== Metabolites of tumor-associated macrophages from orthotopic liver tumors in Wdr4-floxed mice (positive ion mode) ==

Tumor-associated macrophages were sorted by flow cytometry from orthotopic hepatocellular carcinomas grown in mice with a floxed but intact Wdr4 gene. Wdr4 works with METTL1 to place m7G modifications on tRNAs. Cell pellets were frozen and profiled by untargeted liquid chromatography–mass spectrometry with positive electrospray ionization.

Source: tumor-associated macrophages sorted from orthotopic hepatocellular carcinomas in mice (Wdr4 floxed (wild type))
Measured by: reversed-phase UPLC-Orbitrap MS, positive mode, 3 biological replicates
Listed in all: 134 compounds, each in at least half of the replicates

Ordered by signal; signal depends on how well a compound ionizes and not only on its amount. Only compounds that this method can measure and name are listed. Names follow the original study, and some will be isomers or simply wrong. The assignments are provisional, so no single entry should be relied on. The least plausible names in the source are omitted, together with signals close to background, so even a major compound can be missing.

1. LPC 18:1
2. Glycerophosphocholine
3. Cholesterol
4. LPE 20:4
5. LPE 18:0
6. Cer 18:1;O2/16:0
7. LPC 14:0
8. LPC O-16:0
9. Sphingosine
10. LPE 18:1
11. PC 18:1_18:1
12. LPE 16:0
13. Phosphocholine
14. DG 18:1_18:1
15. LPE 20:3
16. MG 18:1
17. Sphinganine
18. Phenylalanine
19. AMP
20. Nicotinamide
21. LPC P-16:0
22. Glutathione disulfide
23. LPC 20:4
24. LPI 20:4
25. LPE 22:6
26. Inosine
27. Creatine
28. Arachidonic acid
29. LPC P-18:1
30. LPC 17:0
31. Leucine
32. Choline
33. Tyrosine
34. LPC 20:2
35. Adenosine
36. Leu-Leu
37. MG 16:0
38. S-Adenosylmethionine
39. Pantothenic acid
40. LPE 20:2
41. N-Acetylglucosamine
42. Guanosine
43. Tryptophan
44. LPE 18:2
45. ADP
46. Ile-Ser
47. Docosahexaenoic acid
48. Isoleucine
49. Arginine
50. Uridine
51. Leu-Gln
52. NMN
53. CAR 18:1
54. Proline
55. UMP
56. MG 14:0
57. FAD
58. LPC 20:3
59. LPC 22:6
60. CMP
61. Pyroglutamic acid
62. CAR 16:0
63. UDP-N-acetylglucosamine
64. LPI 16:0
65. Phosphocreatine
66. Ile-Val
67. Ile-Glu
68. 5'-Methylthioadenosine
69. Adrenic acid
70. Dihomo-gamma-linolenic acid
71. Adenine
72. Leu-Pro
73. GMP
74. Carnitine
75. LPC 22:5
76. 1-Methylnicotinamide
77. Pyridoxine
78. Methionine
79. CAR 18:0
80. UDP
81. Glu-Tyr
82. Ile-Phe
83. Cytidine
84. Ala-Leu
85. Ile-Leu
86. Glutathione
87. Arg-Phe
88. Leu-Thr
89. CAR 4:0
90. Ile-Tyr
91. Betaine
92. NAD+
93. Ile-Gly
94. Stearoyl ethanolamide
95. ADP-ribose
96. Lys-Leu
97. Palmitoylethanolamide
98. PE 16:1_18:1
99. CDP-choline
100. LPC 20:5
101. Ala-Phe
102. Ile-Asn
103. CAR 2:0
104. N-Acetylneuraminic acid
105. Glycerophosphoglycerol
106. EPA
107. Riboflavin
108. Glu-Leu
109. CAR 3:0
110. MG 18:2
111. Gly-Leu
112. Ile-Arg
113. NADP+
114. Linoleic acid
115. Arg-Leu
116. Ile-Met
117. FMN
118. CAR 5:0
119. Ile-Asp
120. Ile-Gln
121. Deoxycytidine
122. Glutamine
123. Lys-Phe
124. Ophthalmic acid
125. His-Leu
126. 1-Methyladenosine
127. Thymidine
128. Pyridoxal 5'-phosphate
129. S-Adenosylhomocysteine
130. Spermidine
131. N6,N6,N6-Trimethyllysine
132. Xanthosine
133. S-Lactoylglutathione
134. Xanthine

Lysophosphatidylcholine 18:1 stands well above everything else, followed by glycerophosphocholine, cholesterol and several lysophosphatidylethanolamines. Sphingolipid backbones (sphingosine, sphinganine, ceramide 18:1/16:0) also rank high. Positive ionization favours choline-containing lipids, so their prominence here partly reflects how readily they ionize.